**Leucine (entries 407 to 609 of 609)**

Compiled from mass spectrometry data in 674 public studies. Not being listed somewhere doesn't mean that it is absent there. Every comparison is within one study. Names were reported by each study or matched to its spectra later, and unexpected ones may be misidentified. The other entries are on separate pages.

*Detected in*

• cane (Vitis vinifera) [1 study]
• leaf (Vitis vinifera) [1 study]
• leaf (Withania somnifera) [1 study]
• cultured cells (Yarrowia lipolytica) [1 study]
• seed (Zea mays) [1 study]
• salt marsh sediment (microbial community) [1 study]
• soil (microbial community) [1 study]
• grassland soil (microbial community) [1 study]
• pasture forage (microbial community) [1 study]
• forest soil (microbial community) [1 study]
• rhizosphere soil (microbial community with Carthamus tinctorius) [1 study]
• compost (microbial community with Agaricus bisporus) [1 study]
• fermented vegetable (microbial community with Brassica napus with Allium chrysanthum) [1 study]
• seawater (microbial community) [1 study]
• supragingival dental plaque (microbial community with Homo sapiens) [1 study]
• coastal seawater (microbial community) [1 study]

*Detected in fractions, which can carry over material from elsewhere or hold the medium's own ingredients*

• cultured cells, culture medium (Enterococcus faecalis) [2 studies]
• cultured cells, culture medium (Enterococcus faecium) [2 studies]
• cultured cells, culture medium (Escherichia coli) [2 studies]
• seawater, dissolved fraction (microbial community) [2 studies]
• coral reef seawater, dissolved fraction (microbial community) [2 studies]
• cultured cells, culture medium (Akkermansia muciniphila) [1 study]
• cell suspension culture, soluble fraction (Arabidopsis thaliana) [1 study]
• leaf surface, surface wash (Arabidopsis thaliana) [1 study]
• cultured cells, extracellular vesicles (Bacillus subtilis) [1 study]
• cultured cells, culture medium (Bifidobacterium longum) [1 study]
• duodenum, mucus (Camelus bactrianus) [1 study]
• jejunum, mucus (Camelus bactrianus) [1 study]
• ileum, mucus (Camelus bactrianus) [1 study]
• cultured cells, extracellular vesicles (Coscinodiscus radiatus) [1 study]
• flower, culture medium (Dendrobium officinale) [1 study]
• cultured cells, cell extract (Escherichia coli) [1 study]
• cell lysate, cell extract (Escherichia coli) [1 study]
• seawater, dissolved metabolites (Gorgonia ventalina) [1 study]
• fruit, extracellular vesicles (Hippophae rhamnoides) [1 study]
• PANC-1 cells, culture medium (Homo sapiens) [1 study]
• gastric cancer organoids, culture medium (Homo sapiens) [1 study]
• Caco-2 cells, culture medium (Homo sapiens) [1 study]
• HepG2 cells, culture medium (Homo sapiens) [1 study]
• HCE-T cells, culture medium (Homo sapiens) [1 study]
• red blood cells, erythrocytes (Homo sapiens) [1 study]
• HepaRG cells, culture medium (Homo sapiens) [1 study]
• hepatocytes, culture medium (Homo sapiens) [1 study]
• cultured cells, culture medium (Klebsiella aerogenes) [1 study]
• cultured cells, culture medium (Lacticaseibacillus rhamnosus) [1 study]
• cultured cells, culture medium (Lactiplantibacillus plantarum) [1 study]
• leaf surface, surface exudates (Lactuca sativa with Escherichia coli) [1 study]
• leaf apoplast, apoplastic fluid (Lactuca sativa with Escherichia coli) [1 study]
• cultured cells, culture medium (Limosilactobacillus fermentum) [1 study]
• bone marrow, blood plasma (Macaca mulatta with Plasmodium knowlesi) [1 study]
• cultured cells, culture medium (Marinobacter adhaerens) [1 study]
• cultured cells, culture medium (Morganella morganii) [1 study]
• proximal colon, mucus (Mus musculus) [1 study]
• mid colon, mucus (Mus musculus) [1 study]
• distal colon, mucus (Mus musculus) [1 study]
• bone marrow-derived macrophages, culture medium (Mus musculus) [1 study]
• MSIE cells, culture medium (Mus musculus) [1 study]
• mammary epithelial organoids, culture medium (Mus musculus) [1 study]
• mammary gland, culture medium (Mus musculus) [1 study]
• adipocytes differentiated from stromal vascular cells, culture medium (Mus musculus) [1 study]
• root, root exudates (Plantago lanceolata) [1 study]
• seawater, dissolved metabolites (Plexaura homomalla) [1 study]
• seawater, dissolved metabolites (Porites astreoides) [1 study]
• cultured cells, culture medium (Proteus mirabilis) [1 study]
• cultured cells, culture medium (Providencia stuartii) [1 study]
• seawater, dissolved metabolites (Pseudodiploria strigosa) [1 study]
• seawater, dissolved metabolites (Ramicrusta textilis) [1 study]
• hepatocytes, culture medium (Rattus norvegicus) [1 study]
• cultured cells, culture medium (Rhizopus microsporus) [1 study]
• cultured cells, culture medium (Saccharomyces cerevisiae) [1 study]
• cultured cells, extracellular vesicles (Shewanella oneidensis) [1 study]
• seawater, dissolved metabolites (Siderastrea siderea) [1 study]
• cultured cells, culture medium (Staphylococcus aureus) [1 study]
• cultured cells, culture medium (Staphylococcus epidermidis) [1 study]
• cultured cells, culture medium (Staphylococcus saprophyticus) [1 study]
• cultured cells, culture medium (Streptomyces sp. HU2014) [1 study]
• cultured cells, culture medium (Thalassiosira pseudonana with Stenotrophomonas sp. SKA14) [1 study]
• cultured cells, culture medium (Thalassiosira pseudonana with Polaribacter dokdonensis) [1 study]
• cultured cells, culture medium (Trypanosoma congolense) [1 study]
• culture medium (Trypanosoma congolense) [1 study]
• cultured cells, culture medium (microbial community) [1 study]
• synthetic bacterial community culture, culture medium (microbial community) [1 study]
• seawater, dissolved organic matter (microbial community with Pleuromamma xiphias) [1 study]
• in vitro gut fermenter, ascending colon compartment, culture medium (microbial community) [1 study]
• in vitro gut fermenter, transverse colon compartment, culture medium (microbial community) [1 study]
• seawater, dissolved metabolites (microbial community) [1 study]
• biological soil crust, soil water (microbial community) [1 study]
• coral reef seawater, dissolved organic matter (microbial community) [1 study]

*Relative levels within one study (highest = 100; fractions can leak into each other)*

• Vitex negundo: stem 100, flower 32, leaf 26
• Homo sapiens: in vitro gut fermenter, ascending colon compartment culture medium 100, feces 51, in vitro gut fermenter, transverse colon compartment culture medium 15, in vitro gut fermenter, descending colon compartment culture medium 8

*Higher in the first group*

• 58 h vs 10 h fasting — whole blood of healthy young human volunteers — 1.6x (n=4)
• 50 g whey protein vs water drink, 60 min after drinking — blood plasma of overweight women with prediabetes — 5.6x (n=24)
• 12.5 g whey protein vs water drink, 60 min after drinking — blood plasma of overweight women with prediabetes — 3.5x (n=24)
• 50 g whey protein vs water drink, 120 min after drinking — blood plasma of overweight women with prediabetes — 7.4x (n=23)
• 60 min after 50 g whey protein vs fasted baseline — blood plasma of overweight women with prediabetes — 5.3x (n=24)
• calorie restriction (fasted overnight) vs ad libitum feeding (not fasted) — blood serum of 87-week-old female C57BL/6J mice — 1.5x (n=8)
• lethal-dose etomidate vs control — brain tissue (cerebellum and olfactory bulbs removed) of mice — 1.9x (n=5)
• high-fat diet vs normal chow, both under normal light/dark cycle — cecal contents of male C57BL/6J mice — 3.3x (n=6)
• 80 µmol/L gadolinium (8 days) vs normal medium — Euglena gracilis cultured cells — 2.1x (n=3)
• 1 mM L-asparagine vs unsupplemented, both ASN2 deletion — Candida glabrata cells cultured in DMEM for 3 h — 1.8x (n=6)
• 48 h vs 24 h after inoculation (after glucose depletion), ATG1-complemented strain — Candida albicans cells grown in YPD batch culture — 1.9x (n=3)
• 72 h vs 24 h after inoculation (after glucose depletion), ATG1-complemented strain — Candida albicans cells grown in YPD batch culture — 1.5x (n=3)
• human serum vs RPMI medium — Staphylococcus aureus strain BPH2947 cells — 3.8x (n=6)
• pooled human serum vs RPMI 1640 medium — cells of Streptococcus pyogenes strain SP444 (M4) — 2.6x (n=6)
• 50 PSU vs 35 PSU salinity (24 h) — cells of Skeletonema marinoi RCC 75 cultures — 2.7x (n=5)
• patA deletion vs wild type — Mycolicibacterium smegmatis mc2 155 cells grown to mid-log phase in 7H9 medium — 1.7x (n=6)
• UV-B for 0.5 h vs control light at 0.5 h — Mesotaenium endlicherianum SAG 12.97 cells grown on solid medium — 3.9x (n=3)
• UV-B for 1 h vs control light at 1 h — Mesotaenium endlicherianum SAG 12.97 cells grown on solid medium — 6.5x (n=3)
• UV-B for 2 h vs control light at 2 h — Mesotaenium endlicherianum SAG 12.97 cells grown on solid medium — 6.9x (n=3)
• UV-B for 3 h vs control light at 3 h — Mesotaenium endlicherianum SAG 12.97 cells grown on solid medium — 3.7x (n=3); this study has 3 more such comparisons
• low-virulent vs high-virulent clinical strains — cells of clinical Acinetobacter baumannii isolates grown in LB medium to OD600 1.0 — 1.6x (n=10)
• definitive endoderm vs pluripotent stem cells, wild type — definitive endoderm cells differentiated from human pluripotent stem cells vs human pluripotent stem cells — 2.2x (n=8)
• DSS-induced colitis vs untreated control — feces of adult C57BL/6J mice — 11x (n=8)
• high-fat diet vs control diet — feces of mice — 3x (n=3)
• bacteria plus yeasts vs yeasts alone, at 4 weeks — feces of gnotobiotic C57BL/6J mice — 2x (n=3)
• antibiotic cocktail (3 days) vs untreated — faeces of 8-week-old male C57BL/6 mice — 2.2x (n=38)
• inflammatory bowel disease vs healthy controls — human feces — 1.9x (n=43)
• 10 µM tebufenpyrad vs DMSO control, 24 h — culture medium of human HepaRG cells — 2.9x (n=3)
• P. syringae DC3000 vs mock (72 h), wild type Col-0 — leaves of 5-week-old Arabidopsis thaliana plants (Col-0 background) — 5.3x (n=4)
• P. syringae DC3000 vs mock (72 h), med16 mutant — leaves of 5-week-old Arabidopsis thaliana plants (Col-0 background) — 6x (n=4)
• P. syringae DC3000 vs mock (72 h), med18 mutant — leaves of 5-week-old Arabidopsis thaliana plants (Col-0 background) — 4x (n=4)
• P. syringae DC3000 vs mock (24 h), med25 mutant — leaves of 5-week-old Arabidopsis thaliana plants (Col-0 background) — 1.8x (n=4); this study has 6 more such comparisons
• intermittent fasting vs control — liver tissue of mice with MAFLD-associated hepatocellular carcinoma — 1.5x (n=5)
• early-stage lung adenocarcinoma tumour vs paired normal adjacent tissue — resected lung tissue from patients with early-stage lung adenocarcinoma — 1.6x (n=65)
• leucine added vs no essential amino acids (6 h) — primary mammary epithelial cells of dairy cows (Bos taurus) expanded in culture — 6.7x (n=6)
• tumor (oncogenes induced) vs normal (never induced) — 3D organoids grown from primary mammary epithelial cells of TetO-cMYC/TetO-Neu/MMTV-rtTA mice — 1.7x (n=13)
• yogurt (fermented) vs non-fermented milk — lyophilized dairy products made from cow's milk — 1.5x (n=5)
• pollinated vs unpollinated, 2 days after anthesis, wild type — ovaries of Solanum lycopersicum cv. Micro-Tom plants — 2.5x (n=6)
• pollinated vs unpollinated, 4 days after anthesis, wild type — ovaries of Solanum lycopersicum cv. Micro-Tom plants — 2.4x (n=6)
• procera mutant vs wild type, unpollinated, 2 days after anthesis — ovaries of Solanum lycopersicum cv. Micro-Tom plants — 3.7x (n=6)
• procera mutant vs wild type, unpollinated, 4 days after anthesis — ovaries of Solanum lycopersicum cv. Micro-Tom plants — 2.5x (n=6)
• MMD knockout vs non-targeting control — human OVCAR-8 ovarian carcinoma cells — 1.6x (n=3)
• apple orchard intercropping at Lijiang vs soybean–safflower rotation at Chenghai — rhizosphere soil of flowering safflower (Carthamus tinctorius) in field plots in Yunnan — 3.2x (n=6)
• fourth vs first sampling (60 days later), monocropping — roots of Paeonia lactiflora (white peony) plants — 1.6x (n=3)
• Gorgonia ventalina exudates vs seawater incubated without organisms — dissolved metabolites solid-phase extracted from 0.2 µm-filtered Caribbean seawater after 8 h incubation in tanks — 2.6x (n=3)
• 42 vs 28 days after flowering, cultivar 9311 — developing grains of field-grown Oryza sativa — 1.7x (n=4)
• 42 vs 28 days after flowering, cultivar Nongken 58 — developing grains of field-grown Oryza sativa — 2x (n=4)
• 27 h vs 15 h imbibition, Col seeds — non-dormant imbibed seeds of Arabidopsis thaliana — 4.5x (n=3)
• 200 mM NaCl (24 h) vs no NaCl, wild type — whole 11-day-old Arabidopsis thaliana seedlings grown on agar plates — 2.8x (n=3)
• ahp2,3,5 triple mutant vs wild type, without NaCl — whole 11-day-old Arabidopsis thaliana seedlings grown on agar plates — 2.3x (n=3)
• arr1,10,12 triple mutant vs wild type, without NaCl — whole 11-day-old Arabidopsis thaliana seedlings grown on agar plates — 2.5x (n=3)
• heat 45 °C for 5 h vs unstressed control — whole 11-day-old Arabidopsis thaliana Col-0 seedlings grown on agar plates — 25x (n=3)
• primed heat (38 °C then 45 °C) vs unstressed control — whole 11-day-old Arabidopsis thaliana Col-0 seedlings grown on agar plates — 25x (n=3)
• water deficit (2 h air desiccation) vs unstressed control — whole 11-day-old Arabidopsis thaliana Col-0 seedlings grown on agar plates — 4.3x (n=3)
• 2-day recovery after heat vs unstressed control — whole 11-day-old Arabidopsis thaliana Col-0 seedlings grown on agar plates — 15x (n=3)
• 75 mM NaCl from germination vs no salt — shoots of 28-day-old soil-grown Lotus japonicus Gifu plants — 3x (n=6)
• 50 mM NaCl from germination vs no salt — shoots of 28-day-old soil-grown Lotus japonicus Gifu plants — 1.7x (n=7)
• 75 mM NaCl from germination vs no salt — shoots of 28-day-old soil-grown Lotus japonicus Gifu plants — 4.7x (n=5)
• NaCl stepwise to 150 mM vs no salt — shoots of soil-grown Lotus japonicus Gifu plants at 28 days — 2.2x (n=6)
• sonication 30 min at 20 °C vs no sonication — tempe made from Glycine max soybeans fermented with a Rhizopus starter — 2x (n=3)
• CE3130 scion vs CE3027 scion, both on CE3027 rootstock — tubers of greenhouse-grown diploid potato lines — 2.1x (n=5)
• Acetobacter fabarum vs mock inoculation of L. lactis spent whey (72 h) — filter-sterilized spent whey from cow milk fermented by Lactococcus lactis kefir isolates — 1.6x (n=12)
• Acetobacter fabarum vs mock inoculation of L. lactis spent whey (24 h) — filter-sterilized spent whey from cow milk fermented by Lactococcus lactis kefir isolates — 1.8x (n=12)
• Acetobacter ghanensis vs mock inoculation of L. lactis spent whey (24 h) — filter-sterilized spent whey from cow milk fermented by Lactococcus lactis kefir isolates — 1.7x (n=12)
• Acetobacter fabarum growth (72 h) vs mock incubation (72 h) — sterile-filtered whey from cow milk fermented 72 h by Lactococcus lactis — 1.7x (n=3)
• super-premium vs standard quality wines — experimental Cabernet Sauvignon red wines from Chilean vineyards — 1.7x (n=7)

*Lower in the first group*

• 10 µM cadmium chloride (48 h) vs untreated — human adipocytes differentiated in vitro from adipose-derived mesenchymal stem cells — 1.8x (n=6)
• forskolin (1 µM, days 5–6 of differentiation) vs untreated — serum-free medium conditioned for 24 h on white adipocytes differentiated in culture from adipose stromal vascular cells of C57BL/6J mice — 1.5x (n=3)
• stationary phase vs exponential phase, axenic amastigotes — axenic amastigotes of Leishmania lainsoni EGFP clone — 3x (n=4)
• potassium antimonyl tartrate (48 h) vs untreated exponential phase, axenic amastigotes — axenic amastigotes of Leishmania lainsoni EGFP clone — 2.3x (n=4)
• A. muciniphila and L. johnsonii extracellular vesicles vs none, both with ochratoxin A — blood serum of male C57BL/6 mice — 1.8x (n=6)
• ketogenic diet vs control purified diet, at baseline (0 h) — blood serum of mice — 1.6x (n=5)
• LPS (4 h) then ATP (30 min) vs unstimulated, wild type — culture supernatant of mouse bone marrow-derived macrophages — 1.5x (n=8)
• Envigo (hyperparasitemia-susceptible) vs Jackson (resistant) vendor mice — cecal content of 7-week-old female C57BL/6 mice — 1.8x (n=6)
• ASN2 deletion vs wild type — Candida glabrata cells cultured in DMEM for 3 h — 2.9x (n=6)
• atg1Δ vs ATG1-complemented, 48 h after inoculation — Candida albicans cells grown in YPD batch culture — 2x (n=3)
• atg1Δ vs ATG1-complemented, 72 h after inoculation — Candida albicans cells grown in YPD batch culture — 4.2x (n=3)
• nitrogen stress vs nutrient replete — cultured cells of the raphidophyte Heterosigma akashiwo CCMP2393 — 2.9x (n=3)
• nitrogen stress vs nutrient replete — cultured cells of the haptophyte Prymnesium (Chrysochromulina) polylepis CCMP1757 — 2.8x (n=3)
• strain KPC2 vs strain AJ218, both in RPMI 1640 medium — cells of Klebsiella pneumoniae clinical isolate KPC2 vs cells of Klebsiella pneumoniae clinical isolate AJ218 — 2.3x (n=6)
• pooled human serum vs RPMI 1640 medium — cells of Streptococcus pyogenes strain 5448 (M1T1) — 3.3x (n=6)
• pooled human serum vs RPMI 1640 medium — cells of Streptococcus pyogenes strain PS006 (M28) — 3.6x (n=6)
• 50 PSU vs 35 PSU salinity (96 h) — cells of Skeletonema marinoi RCC 75 cultures — 2.2x (n=4)
• tylosin-selected macrolide-resistant strain vs sensitive parent strain — Streptococcus suis ATCC 700794 cells grown in Todd-Hewitt broth to exponential phase — 1.5x (n=6)
• 8 weeks after transfer to LBNL (LBNL chow) vs at UNC (UNC chow) — feces of Collaborative Cross mice — 6.2x (n=48)
• 96 h vs 0 h of Lactococcus lactis milk fermentation — cow milk fermented by Lactococcus lactis kefir isolates — 1.8x (n=11)
• 72 h vs 0 h of medium conditioning by cells — culture medium of human HepG2 cells — 5.5x (n=3, technical repeats)
• 2.5 mM metformin vs untreated (48 h), both in 5 mM glucose — human HepG2 hepatocellular carcinoma cells — 2.4x (n=6)
• 24 h glucose deprivation then glucose restored vs glucose throughout — human HepG2 hepatocellular carcinoma cells — 1.7x (n=6)
• chloroquine (20 µM, 36 h) vs untreated — porcine immature Sertoli cells — 4.3x (n=4)
• L4 larvae (from dolphin) vs L3 larvae (from hake) — whole larvae of the parasitic nematode Anisakis simplex — 2.9x (n=4)
• ecotype GS2 vs ecotype GS1, both under low potassium stress — leaves of wild soybean (Glycine soja) seedlings — 2.4x (n=4)
• 40 vs 20 days after topping, field site LF — leaves of field-grown Nicotiana tabacum cv. K326 plants — 1.9x (n=3)
• esca scorched leaves vs healthy vines — leaves of field-grown Vitis vinifera 'Malvasia Fina' vines — 1.7x (n=6)
• esca scorched vs chlorotic leaves — leaves of field-grown Vitis vinifera 'Malvasia Fina' vines — 1.6x (n=6)
• med25 mutant vs wild type, both 72 h after P. syringae infection — leaves of 5-week-old Arabidopsis thaliana plants (Col-0 background) — 1.7x (n=4)
• 56 days (pod filling) vs 42 days (flowering), uninoculated — youngest fully developed leaves of pea (Pisum sativum cv. Finale) plants grown under phosphate deficiency — 1.6x (n=6)
• stationary phase vs exponential phase, promastigotes — promastigotes of Leishmania lainsoni EGFP clone — 3.4x (n=4)
• potassium antimonyl tartrate (48 h) vs untreated exponential phase, promastigotes — promastigotes of Leishmania lainsoni EGFP clone — 4.4x (n=3)
• 30 min after i.p. glucose vs fasted, on regular water — quadriceps muscle of adult male C57BL/6NTac mice — 1.6x (n=7)
• 60 min after i.p. glucose vs fasted, on regular water — quadriceps muscle of adult male C57BL/6NTac mice — 1.5x (n=7)
• LPS (100 ng/ml, 24 h) vs untreated — polar metabolite extracts of mouse RAW 264.7 macrophage cells — 1.9x (n=3)
• 14 vs 10 days after flowering, cultivar 9311 — developing grains of field-grown Oryza sativa — 1.7x (n=4)
• 28 vs 14 days after flowering, cultivar 9311 — developing grains of field-grown Oryza sativa — 3.8x (n=4)
• 28 vs 14 days after flowering, cultivar Nipponbare — developing grains of field-grown Oryza sativa — 6.1x (n=4)
• 28 vs 14 days after flowering, cultivar Nongken 58 — developing grains of field-grown Oryza sativa — 9.4x (n=4)
• 28 vs 14 days after flowering, cultivar Qingfengai — developing grains of field-grown Oryza sativa — 1.8x (n=4)
• Giardiavirus-infected vs GLV-free WB trophozoites — Giardia duodenalis trophozoites — 2x (n=3)

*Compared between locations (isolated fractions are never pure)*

• flower vs stem — Vitex negundo — 2.9x lower (n=3)
• descending colon vs ascending colon compartment — culture supernatant from the descending colon compartment of a SHIME in vitro gut fermenter inoculated with human feces vs culture supernatant from the ascending colon compartment of a SHIME in vitro gut fermenter inoculated with human feces — 12x lower (n=26)
• transverse colon vs ascending colon compartment — culture supernatant from the transverse colon compartment of a SHIME in vitro gut fermenter inoculated with human feces vs culture supernatant from the ascending colon compartment of a SHIME in vitro gut fermenter inoculated with human feces — 5.7x lower (n=26)
• below 1000 m vs upper 150 m — particulate matter (>0.7 µm) collected on GF/F filters from western Atlantic Ocean seawater — 1.8x lower (n=9)
• stem vs leaf — Vitex negundo — 3.4x higher (n=3)